**Lipids in blood plasma of young children in Bangladesh with and without moderate acute malnutrition, positive-ion LC-MS**

Plasma from young children in Bangladesh, some with moderate acute malnutrition and some healthy, was extracted with a single-phase solvent mixture. Reverse-phase liquid chromatography and mass spectrometry in positive ion mode were used, which captures neutral lipids such as triglycerides and cholesteryl esters along with choline-containing lipids. Features were annotated against a spectral library. The list pools both groups of children.

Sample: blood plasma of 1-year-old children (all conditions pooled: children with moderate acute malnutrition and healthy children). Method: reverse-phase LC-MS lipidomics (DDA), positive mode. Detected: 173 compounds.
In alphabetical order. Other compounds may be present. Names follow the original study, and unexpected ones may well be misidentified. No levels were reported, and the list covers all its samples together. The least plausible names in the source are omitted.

  CAR 10:0
  CAR 12:0
  CAR 14:0
  CAR 14:1
  CAR 16:0
  CAR 18:0
  CAR 18:1
  CAR 18:2
  CE 16:0
  CE 16:1
  CE 18:1
  CE 18:2
  CE 18:3
  CE 20:2
  CE 20:3
  CE 20:4
  CE 20:5
  CE 22:4
  CE 22:5
  CE 22:6
  Cer 18:0;O2/16:0
  Cer 18:0;O2/18:0
  Cer 18:0;O2/22:0
  Cer 18:0;O2/23:0
  Cer 18:0;O2/24:0
  Cer 18:0;O2/24:1
  Cer 18:1;O2/16:0
  Cer 18:1;O2/18:0
  Cer 18:1;O2/22:0
  Cer 18:1;O2/23:0
  Cer 18:1;O2/24:0
  Cer 18:1;O2/24:1
  DG 14:0_16:0
  DG 14:0_18:1
  DG 14:0_18:2
  DG 16:0_16:0
  DG 16:0_18:0
  DG 16:0_18:1
  DG 16:0_18:2
  DG 16:1_18:2
  DG 18:0_18:0
  DG 18:0_18:1
  DG 18:1_18:1
  DG 18:1_18:2
  DG 18:1_20:3
  DG 18:1_20:4
  DG 18:1_22:6
  DG 18:2_18:2
  DG 18:2_18:3
  DG 18:2_20:4
  Hex2Cer 18:1;O2/16:0
  HexCer 18:1;O2/16:0
  HexCer 18:1;O2/24:1
  LPC 14:0
  LPC 15:0
  LPC 16:0
  LPC 16:1
  LPC 17:0
  LPC 18:0
  LPC 18:1
  LPC 18:2
  LPC 20:2
  LPC 20:3
  LPC 20:4
  LPC 22:5
  LPC 22:6
  LPC O-16:1
  LPC O-18:1
  LPE 16:0
  LPE 18:0
  LPE 18:1
  LPE 18:2
  LPE 20:4
  LPE 22:6
  LPE O-16:1
  LPE O-18:1
  MG 16:0
  MG 18:0
  MG 18:1
  MG 18:2
  NAE 18:1
  NAE 18:2
  PC 16:0_16:0
  PC 16:0_18:2
  PC 16:0_20:4
  PC 18:0_18:3
  PC 18:0_20:4
  PC 30:0
  PC 32:1
  PC 32:2
  PC 33:2
  PC 34:1
  PC 34:3
  PC 35:1
  PC 35:2
  PC 35:4
  PC 36:1
  PC 36:2
  PC 37:4
  PC 37:5
  PC 38:3
  PC 38:5
  PC 38:6
  PC 40:4
  PC 40:5
  PC 40:6
  PC O-18:1_20:4
  PC O-34:0
  PC O-34:1
  PC O-38:4
  PE 16:0_18:1
  PE 16:0_18:2
  PE 16:0_22:5
  PE 18:1_18:2
  PE 36:2
  PE 38:4
  PE P-16:0_18:1
  PE P-16:0_18:2
  PE P-16:0_20:4
  PE P-16:0_20:5
  PE P-16:0_22:6
  PE P-18:0_18:1
  PE P-18:0_22:4
  PE P-18:0_22:6
  PE P-18:1_18:1
  PE P-18:1_18:2
  PE P-18:1_22:6
  PI 34:1
  PI 34:2
  PI 36:1
  PI 36:2
  PI 36:3
  PI 36:4
  PI 38:3
  PI 38:4
  PI 38:5
  PI 38:6
  SM 18:1;O2/16:0
  SM 18:1;O2/23:0
  SM 18:1;O2/23:1
  SM 18:1;O2/24:0
  SM 32:0;O2
  SM 33:2;O2
  SM 36:0;O2
  SM 38:1;O2
  SM 42:2;O2
  TG 12:0_14:0_16:0
  TG 12:0_14:0_18:1
  TG 12:0_14:0_18:2
  TG 12:0_16:0_18:1
  TG 12:0_16:0_18:2
  TG 12:0_18:1_18:2
  TG 14:0_16:0_18:0
  TG 14:0_16:0_18:1
  TG 14:0_16:0_18:2
  TG 14:0_18:1_18:2
  TG 15:0_16:0_18:1
  TG 15:0_16:0_18:2
  TG 15:0_18:1_18:2
  TG 16:0_16:0_18:0
  TG 16:0_16:0_18:1
  TG 16:0_16:1_18:1
  TG 16:0_18:0_18:0
  TG 16:0_18:0_18:1
  TG 16:0_18:1_18:1
  TG 16:0_18:1_18:2
  TG 16:0_18:2_18:2
  TG 16:0_18:2_18:3
  TG 16:0_18:2_22:6
  TG 18:0_18:1_18:2
  TG 18:1_18:1_18:2
  TG 18:1_18:2_18:2
  TG 18:1_18:2_18:3

Positive mode captures triglycerides, diglycerides, monoglycerides, cholesteryl esters and acylcarnitines from 10 to 18 carbons. Many triglycerides carry lauric (12:0) or myristic (14:0) chains, and ether-linked phosphatidylethanolamines (plasmalogens) are well represented. N-acylethanolamines with oleoyl and linoleoyl chains were also annotated.